# Hex2Cer 34:1;O2

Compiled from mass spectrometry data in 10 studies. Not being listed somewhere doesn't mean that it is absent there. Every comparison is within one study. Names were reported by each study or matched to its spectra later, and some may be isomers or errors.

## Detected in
blood plasma (Homo sapiens) [2 studies]
blood serum (Homo sapiens) [1 study]
skeletal muscle (Homo sapiens) [1 study]
heart left ventricle (Homo sapiens) [1 study]
breast cancer xenograft (Homo sapiens with Mus musculus with Gallus gallus) [1 study]
breast cancer xenograft (Homo sapiens with Mus musculus) [1 study]
gastrocnemius muscle (Mus musculus) [1 study]
brown adipose tissue (Mus musculus) [1 study]
kidney (Mus musculus) [1 study]
skeletal muscle satellite cells (Ovis aries) [1 study]

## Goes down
kidneys of male C57BL/6J mice; aged (12 months) vs young (8 weeks), uninjured: 2× (n=3)
kidneys of male C57BL/6J mice; aged (12 months) vs young (8 weeks), both after ischemia-reperfusion injury: 2× (n=3)